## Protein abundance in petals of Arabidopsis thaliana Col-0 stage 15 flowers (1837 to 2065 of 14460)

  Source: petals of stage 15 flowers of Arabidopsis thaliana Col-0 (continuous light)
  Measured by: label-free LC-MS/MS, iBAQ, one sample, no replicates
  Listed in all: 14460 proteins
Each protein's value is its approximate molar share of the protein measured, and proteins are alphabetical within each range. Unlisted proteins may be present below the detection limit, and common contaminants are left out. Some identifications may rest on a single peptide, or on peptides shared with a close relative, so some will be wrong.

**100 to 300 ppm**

| Gene | Protein |
| --- | --- |
| CPN60B2 | Chaperonin 60 subunit beta 2, chloroplastic |
| RANBP1C | Ran-binding protein 1 homolog c |
| RH8 | DEAD-box ATP-dependent RNA helicase 8 |
| RPS17 | Small ribosomal subunit protein uS17c |

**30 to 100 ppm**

| Gene | Description |
| --- | --- |
| AGD5 | ADP-ribosylation factor GTPase-activating protein AGD5 |
| AKR4C8 | Aldo-keto reductase family 4 member C8 |
| AMY3 | Alpha-amylase 3, chloroplastic |
| ANN1 | Annexin D1 |
| AP1M2 | AP-1 complex subunit mu-2 |
| AP4M | AP-4 complex subunit mu |
| APS1 | ATP sulfurylase 1, chloroplastic |
| ASB2 | Anthranilate synthase beta subunit 2, chloroplastic |
| At1g02470 | Polyketide cyclase/dehydrase and lipid transport superfamily protein |
| At1g04850 | UBA domain-containing protein |
| At1g05150 | Uncharacterized TPR repeat-containing protein At1g05150 |
| At1g14010 | Transmembrane emp24 domain-containing protein p24delta7 |
| At1g14650 | Probable splicing factor 3A subunit 1 |
| At1g16350 | Inosine-5'-monophosphate dehydrogenase 2 |
| AT1G20220 |  |
| At1g28306 | S-protein homolog |
| At1g30300 | (thale cress) hypothetical protein |
| At1g31850 | Probable methyltransferase PMT20 |
| At1g33490 | E3 ubiquitin-protein ligase |
| At1g43190 | Polypyrimidine tract-binding protein homolog 3 |
| At1g52670 | (thale cress) hypothetical protein |
| At1g60070 | AP-1 complex subunit gamma-2 |
| At1g61730 | Probable transcription factor At1g61730 |
| At1g64330 | At1g64330 |
| At1g64650 | Molybdate-anion transporter |
| At1g66250 | Glucan endo-1,3-beta-glucosidase 2 |
| At1g67750 | Probable pectate lyase 5 |
| At1g71500 | Uncharacterized protein At1g71500 |
| At1g72880 | AT1G72880 protein |
| At2g26730 | Probable inactive receptor kinase At2g26730 |
| At2g27680 | At2g27680/F15K20.22 |
| AT2G32090 |  |
| At2g33410 | RRM domain-containing protein |
| At2g35040 | MGS-like domain-containing protein |
| At2g37470 | Histone H2B.4 |
| At2g39080 | Uncharacterized protein At2g39080 |
| At2g42990 | GDSL esterase/lipase At2g42990 |
| At3g02200 | Eukaryotic translation initiation factor 3 subunit M |
| At3g02740 | Peptidase A1 domain-containing protein |
| At3g04600 | Tryptophan--tRNA ligase, cytoplasmic |
| At3g07090 | AT3G07090 protein |
| AT3G07720 |  |
| At3g07850 | Exopolygalacturonase clone GBGA483 |
| AT3G08600 |  |
| At3g12130 | Zinc finger CCCH domain-containing protein 36 |
| At3g25290 | Cytochrome b561 and DOMON domain-containing protein At3g25290 |
| At3g52990 | Pyruvate kinase |
| At3g53970 | Probable proteasome inhibitor |
| At3g55140 | Pectate lyase |
| At3g59480 | Probable fructokinase-4 |
| At3g61870 | Plant/protein |
| AT4G10750 |  |
| At4g12130 | Putative transferase At4g12130, mitochondrial |
| At4g12980 | Cytochrome b561 and DOMON domain-containing protein At4g12980 |
| At4g13230 | Uncharacterized protein At4g13230 |
| At4g14930 | (thale cress) hypothetical protein |
| AT4G17720 |  |
| At4g35785 | RNA-binding (RRM/RBD/RNP motifs) family protein |
| At4g36750 | Probable NAD(P)H dehydrogenase (quinone) FQR1-like 2 |
| At5g02570 | Histone H2B.9 |
| At5g03660 | Uncharacterized protein |
| At5g04420 | Acyl-CoA-binding domain-containing protein |
| At5g13030 | Selenoprotein O |
| AT5G19290 |  |
| At5g24710 | Uncharacterized protein At5g24710 |
| At5g25770 | Alpha/beta-Hydrolases superfamily protein |
| At5g26717 | Membrane lipoprotein |
| AT5G36210 |  |
| At5g40450 | Uncharacterized protein At5g40450 |
| At5g44720 | (thale cress) hypothetical protein |
| At5g51830 | Probable fructokinase-7 |
| At5g53850 | Probable bifunctional methylthioribulose-1-phosphate dehydratase/enolase-phosphatase E1 |
| At5g54750 | Trafficking protein particle complex subunit |
| At5g58030 | Trafficking protein particle complex subunit |
| At5g58090 | Glucan endo-1,3-beta-glucosidase 6 |
| At5g58490 | NAD-dependent epimerase/dehydratase domain-containing protein |
| At5g66420 | AT5g66420/K1F13_7 |
| ATG8A | Autophagy-related protein 8a |
| AUX1 | Auxin transporter protein 1 |
| B3GALT12 | Probable beta-1,3-galactosyltransferase 12 |
| BGAL1 | Beta-galactosidase 1 |
| BIG5 | Brefeldin A-inhibited guanine nucleotide-exchange protein 5 |
| BSD2 | Protein BUNDLE SHEATH DEFECTIVE 2, chloroplastic |
| CHL | Chloroplastic lipocalin |
| CINV1 | Alkaline/neutral invertase CINV1 |
| CKA4 | Casein kinase II subunit alpha-4, chloroplastic |
| CLPD | Chaperone protein ClpD, chloroplastic |
| COR15A | Protein COLD-REGULATED 15A, chloroplastic |
| COX6A | Cytochrome c oxidase subunit 6a, mitochondrial |
| CRRSP48 |  |
| CSN7 | COP9 signalosome complex subunit 7 |
| CWINV3 | Beta-fructofuranosidase, insoluble isoenzyme CWINV3 |
| CYP74A | Allene oxide synthase, chloroplastic |
| CYP76C3 | Cytochrome P450 76C3 |
| DCI1 | Delta(3,5)-Delta(2,4)-dienoyl-CoA isomerase, peroxisomal |
| DEGP2 | Protease Do-like 2, chloroplastic |
| DHAR3 | Glutathione S-transferase DHAR3, chloroplastic |
| DHS1 | Phospho-2-dehydro-3-deoxyheptonate aldolase 1, chloroplastic |
| DRG1 | Developmentally-regulated G-protein 1 |
| DRP1E | Phragmoplastin DRP1E |
| DRT102 | DNA damage-repair/toleration protein DRT102 |
| DSEL | Phospholipase A1-IIgamma |
| EIF(ISO)4E | Eukaryotic translation initiation factor isoform 4E |
| EIF2B | Eukaryotic translation initiation factor 2 subunit beta |
| EIF6-2 | Eukaryotic translation initiation factor 6-2 |
| EMB2731 | ER membrane protein complex subunit 8/9 homolog |
| ERD15 | Protein EARLY RESPONSIVE TO DEHYDRATION 15 |
| EXO | Protein EXORDIUM |
| FBA1 | Fructose-bisphosphate aldolase 1, chloroplastic |
| FIP1 | GEM-like protein 1 |
| FPF1 | Flowering-promoting factor 1 |
| FPS1 | Farnesyl pyrophosphate synthase 1, mitochondrial |
| FTSH5 | ATP-dependent zinc metalloprotease FTSH 5, chloroplastic |
| FXG1 | Alpha-L-fucosidase 3 |
| GLCNAC1PUT1 | UDP-N-acetylglucosamine diphosphorylase 1 |
| GLT1 | Glutamate synthase 1 [NADH], chloroplastic |
| GLU2 | Ferredoxin-dependent glutamate synthase 2, chloroplastic |
| GLYK | D-glycerate 3-kinase, chloroplastic |
| GNAT8 | GCN5-related N-acetyltransferase 8 |
| GPT1 | Glucose-6-phosphate/phosphate translocator 1, chloroplastic |
| GRF5 | 14-3-3-like protein GF14 upsilon |
| GRF8 | 14-3-3-like protein G-BOX factor 14 kappa |
| GRXS17 | Monothiol glutaredoxin-S17 |
| GSTT1 | Glutathione S-transferase T1 |
| GSTU26 | Glutathione S-transferase U26 |
| HEMB1 | Delta-aminolevulinic acid dehydratase 1, chloroplastic |
| HIR4 | Hypersensitive-induced response protein 4 |
| HISN4 | Imidazole glycerol phosphate synthase hisHF, chloroplastic |
| HMGB4 | High mobility group B protein 4 |
| HSBP | Heat shock factor-binding protein |
| IBR3 | Probable acyl-CoA dehydrogenase IBR3 |
| IDH6 | Isocitrate dehydrogenase [NAD] catalytic subunit 6, mitochondrial |
| ISPF | 2-C-methyl-D-erythritol 2,4-cyclodiphosphate synthase, chloroplastic |
| ISU1 | Iron-sulfur cluster assembly protein 1 |
| LAP2 | Leucine aminopeptidase 2, chloroplastic |
| MAGO | Protein mago nashi homolog |
| MBD11 | Methyl-CpG-binding domain-containing protein 11 |
| Mge2 | GrpE protein homolog 2, mitochondrial |
| MORF8 | Multiple organellar RNA editing factor 8, chloroplastic/mitochondrial |
| MPH1 | Protein MAINTENANCE OF PSII UNDER HIGH LIGHT 1 |
| MRF3 | MA3 DOMAIN-CONTAINING TRANSLATION REGULATORY FACTOR 3 |
| MYB21 | Transcription factor MYB21 |
| NANA | Aspartic proteinase NANA, chloroplast |
| NFYC9 | Nuclear transcription factor Y subunit C-9 |
| NPF2.11 | Protein NRT1/ PTR FAMILY 2.11 |
| OEP37 | Outer envelope pore protein 37, chloroplastic |
| OTU2 | OVARIAN TUMOR DOMAIN-containing deubiquitinating enzyme 2 |
| P5CSA | Delta-1-pyrroline-5-carboxylate synthase A |
| PAO | Pheophorbide a oxygenase, chloroplastic |
| PAP12 | Fe(3+)-Zn(2+) purple acid phosphatase 12 |
| PAP29 | Probable inactive purple acid phosphatase 29 |
| PBD1 | Proteasome subunit beta type-2-A |
| PDCB3 | PLASMODESMATA CALLOSE-BINDING PROTEIN 3 |
| PDIL1-3 | Protein disulfide isomerase-like 1-3 |
| PERK1 | Proline-rich receptor-like protein kinase PERK1 |
| PFD2 | Prefoldin subunit 2 |
| PFK3 | ATP-dependent 6-phosphofructokinase 3 |
| PH1 | Pleckstrin homology domain-containing protein 1 |
| PHOS32 | Universal stress protein PHOS32 |
| PMAT1 | Phenolic glucoside malonyltransferase 1 |
| PMK | Phosphomevalonate kinase, peroxisomal |
| PP2A1 | Serine/threonine-protein phosphatase PP2A-1 catalytic subunit |
| PRP19A | Pre-mRNA-processing factor 19 homolog 1 |
| PRS5 | Ribose-phosphate pyrophosphokinase 5, chloroplastic |
| PSBT | Photosystem II 5 kDa protein, chloroplastic |
| PSP | Phosphoserine phosphatase, chloroplastic |
| PUMY | Pseudouridine-5'-phosphate glycosidase |
| PYL1 | Abscisic acid receptor PYL1 |
| RACK1B | Small ribosomal subunit protein RACK1y |
| RAPTOR1 | Regulatory-associated protein of TOR 1 |
| REM1.4 | Remorin 1.4 |
| REM19 | B3 domain-containing protein REM19 |
| RGGB | RGG repeats nuclear RNA binding protein B |
| RIN1 | RuvB-like protein 1 |
| RLK902 | Probable inactive receptor kinase RLK902 |
| RNS2 | Ribonuclease 2 |
| RNU1 | U1 small nuclear ribonucleoprotein 70 kDa |
| RPL10AB | Large ribosomal subunit protein uL1y |
| RPL11 | Large ribosomal subunit protein uL11c |
| RPL24 | Large ribosomal subunit protein uL24c |
| RPL36AA | Large ribosomal subunit protein eL42z/eL42y |
| RPL7AA | Large ribosomal subunit protein eL8z |
| RPP3A | Large ribosomal subunit protein P3z |
| RPS16-1 | Small ribosomal subunit protein bS16cy |
| RPS19 | Small ribosomal subunit protein uS19m |
| rps5 | Small ribosomal subunit protein uS5c |
| rps7-A | Small ribosomal subunit protein uS7cz/uS7cy |
| rps8 | Small ribosomal subunit protein uS8c |
| SAR1B | Small COPII coat GTPase SAR1B |
| SBT4.15 | Subtilisin-like protease SBT4.15 |
| SCPL42 | Serine carboxypeptidase-like 42 |
| SEC61G2 |  |
| SGT1B | Protein SGT1 homolog B |
| SOT16 | Cytosolic sulfotransferase 16 |
| SQD1 | UDP-sulfoquinovose synthase, chloroplastic |
| SSL5 | Protein STRICTOSIDINE SYNTHASE-LIKE 5 |
| STIC2 | Nucleoid-associated protein At2g24020, chloroplastic |
| STP9 | Sugar transport protein 9 |
| SUC2 | Sucrose transport protein SUC2 |
| SYP71 | Syntaxin-71 |
| SYT5 | Synaptotagmin-5 |
| TED6 | Protein TRACHEARY ELEMENT DIFFERENTIATION-RELATED 6 |
| THI1 | Thiamine thiazole synthase, chloroplastic |
| TKL-2 | Transketolase-2, chloroplastic |
| TOL9 | TOM1-like protein 9 |
| TOM20-2 | Mitochondrial import receptor subunit TOM20-2 |
| TPLATE | Protein TPLATE |
| TRX4 | Thioredoxin H4 |
| TSA1 | Tryptophan synthase alpha chain, chloroplastic |
| TSB1 | Tryptophan synthase beta chain 1, chloroplastic |
| TSB2 | Tryptophan synthase beta chain 2, chloroplastic |
| U2A' | U2 small nuclear ribonucleoprotein A' |
| U2AF35A | Splicing factor U2af small subunit A |
| U2AF65A | Splicing factor U2af large subunit A |
| UBC14 | Ubiquitin-conjugating enzyme E2 14 |
| UBP12 | Ubiquitin C-terminal hydrolase 12 |
| UGT72B1 | UDP-glycosyltransferase 72B1 |
| UREG | Urease accessory protein G |
| USP | UDP-sugar pyrophosphorylase |
| UXS1 | UDP-glucuronic acid decarboxylase 1 |
| VCS | Enhancer of mRNA-decapping protein 4 |
| VHA-a2 | V-type proton ATPase subunit a2 |
| VPS18 | Vacuolar sorting protein 18 |
| VPS26B | Vacuolar protein sorting-associated protein 26B |
| XCP2 | Cysteine protease XCP2 |